# Wax ester species in aerated early-log Euglena gracilis Z strain cells

Euglena gracilis is a photosynthetic flagellate that stores the beta-glucan paramylon and, when oxygen runs short, converts it into wax esters, a process known as wax ester fermentation. Here wild-type Z strain cells were grown for 2 days under continuous light with shaking and aeration, then freeze-dried. The lipophilic fraction was profiled by gas chromatography-mass spectrometry. Each wax ester is named by the total carbon number of its fatty acid and fatty alcohol chains.

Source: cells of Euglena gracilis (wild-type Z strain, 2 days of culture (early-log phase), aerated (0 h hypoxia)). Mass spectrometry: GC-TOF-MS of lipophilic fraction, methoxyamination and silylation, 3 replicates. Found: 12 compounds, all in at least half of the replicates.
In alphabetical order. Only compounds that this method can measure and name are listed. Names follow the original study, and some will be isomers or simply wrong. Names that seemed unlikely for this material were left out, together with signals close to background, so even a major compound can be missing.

| compound | seen in |
| --- | --- |
| WE 22:0 | 2/3 |
| WE 24:0 | 3/3 |
| WE 25:0 | 3/3 |
| WE 26:0 | 3/3 |
| WE 27:0 | 3/3 |
| WE 28:0 | 3/3 |
| WE 29:0 | 3/3 |
| WE 30:0 | 3/3 |
| WE 31:0 | 3/3 |
| WE 32:0 | 3/3 |
| WE 33:0 | 3/3 |
| WE 34:0 | 3/3 |

The species listed are saturated wax esters with combined chain lengths from 22 to 34 carbons, including odd-numbered ones.